Lipids in the liver of male ICR mice on a control diet (positive-mode LC-MS)

Livers were taken from male ICR mice fed a standard control diet and given daily saline by gavage for 8 weeks. They served as the healthy reference in a study of diet-induced hyperlipidemia. Lipids were extracted with methanol and MTBE and identified by reverse-phase LC-MS/MS in positive ion mode.

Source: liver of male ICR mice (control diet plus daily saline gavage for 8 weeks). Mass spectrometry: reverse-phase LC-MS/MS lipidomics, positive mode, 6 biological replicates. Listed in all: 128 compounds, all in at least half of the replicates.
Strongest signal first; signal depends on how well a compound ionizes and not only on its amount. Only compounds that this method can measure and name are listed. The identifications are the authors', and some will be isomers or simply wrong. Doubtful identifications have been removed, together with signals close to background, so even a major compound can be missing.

1. PC 18:1_18:2
2. SM 18:1;O2/24:1
3. LPC 18:0
4. SM 18:1;O2/22:0
5. TG 16:0_18:0_18:1
6. SM 18:1;O2/23:0
7. PE 18:0_22:6
8. PE 16:1_22:6
9. PC 16:0_16:1
10. DG 18:1_18:2
11. TG 15:0_18:1_18:2
12. PE 16:0_20:4
13. PC O-16:0_16:0
14. DG 18:0_20:4
15. TG 16:0_18:2_18:2
16. PE 18:0_22:5
17. PE 18:0_20:3
18. PE P-16:0_20:4
19. TG 16:0_16:0_22:6
20. DG 18:1_20:4
21. PE P-18:1_20:4
22. TG 16:1_16:1_18:1
23. Cer 18:1;O2/22:1
24. PE 18:0_22:4
25. DG 16:0_20:4
26. SM 18:2;O2/16:0
27. TG 18:1_18:1_20:1
28. DG 16:0_18:1
29. TG 18:2_18:2_22:5
30. PC 18:0_22:6
31. DG 18:2_20:4
32. PE P-18:0_20:4
33. TG 18:1_18:1_20:4
34. TG 18:2_18:3_20:4
35. SM 18:1;O2/18:0
36. PE P-16:0_22:6
37. LPC 17:0
38. TG 16:0_18:2_22:6
39. TG 16:1_18:1_18:1
40. Cer 18:0;O2/24:1
41. HexCer 18:1;O2/24:1
42. DG 16:1_18:2
43. LPC 18:3
44. TG 18:0_18:1_22:6
45. DG 18:2_18:2
46. LPC 15:0
47. TG 18:1_18:2_22:6
48. TG 16:1_18:2_18:2
49. DG 18:2_22:6
50. HexCer 18:1;O2/22:0
51. TG 16:0_18:0_22:6
52. TG 18:0_20:4_22:6
53. Cer 18:1;O2/23:0
54. Cer 18:1;O2/20:0
55. DG 18:0_22:6
56. DG 16:0_22:6
57. TG 16:0_18:0_18:0
58. TG 16:0_22:5_22:6
59. DG 16:1_18:1
60. LPC 14:0
61. PE P-18:0_22:6
62. LPC O-16:0
63. LPC O-18:1
64. LPC 20:5
65. LPC 22:4
66. PC 18:0_22:4
67. Cer 18:0;O2/22:0
68. PC 14:0_16:0
69. Cer 18:0;O2/24:0
70. TG 18:0_18:1_20:4
71. TG 18:1_22:5_22:6
72. LPE 16:1
73. TG 18:0_18:1_22:5
74. DG 18:0_20:3
75. PI 16:0_20:4
76. LPC 20:1
77. CE 18:1
78. PC O-16:0/18:2
79. TG 16:0_18:3_22:6
80. Cer 18:1;O2/18:0
81. TG 18:1_20:4_22:6
82. DG 18:0_18:1
83. TG 18:0_18:0_22:6
84. TG 18:2_22:6_22:6
85. DG 16:0_22:5
86. PE 16:0_20:3
87. TG 18:2_20:4_22:5
88. TG 16:0_22:6_22:6
89. PI 18:0_20:4
90. TG 16:0_18:1_20:3
91. LPC O-18:0
92. PE P-16:0_18:2
93. TG 18:1_22:5_22:5
94. TG 16:0_16:1_18:1
95. CE 18:2
96. PI 18:1_20:4
97. Cer 18:0;O2/23:0
98. TG 14:0_16:0_16:0
99. TG 16:0_16:0_18:0
100. DG 18:1_20:3
101. TG 16:0_18:1_20:1
102. TG 18:2_22:5_22:6
103. PE P-18:0_18:2
104. TG 14:0_16:0_18:1
105. TG 16:0_16:0_16:1
106. PC 16:0_20:5
107. TG 18:1_22:6_22:6
108. DG 18:0_22:5
109. PE P-18:0_18:1
110. DG 16:0_16:1
111. TG 14:0_16:0_16:1
112. DG 18:2_20:3
113. DG 16:0_18:0
114. PG 16:0_18:2
115. PI 18:0_20:3
116. BMP 18:1_18:2
117. LPI 18:0
118. Coenzyme Q10
119. SPB 18:1;O2
120. DG 16:0_20:3
121. Cer 18:0;O2/18:0
122. Cer 18:0;O2/16:0
123. Cer 18:0;O2/20:0
124. Coenzyme Q9
125. BMP 18:1_18:1
126. HexCer 18:1;O2/16:0
127. SPB 18:0;O2
128. CE 16:1

Choline-containing lipids lead the list: phosphatidylcholines, sphingomyelins and lysophosphatidylcholines. Positive-mode electrospray favours these classes, so ranks are best compared within a lipid class rather than across classes. Many phosphatidylethanolamines and plasmalogens carry 20:4 or 22:6 chains, and coenzymes Q9 and Q10 were detected.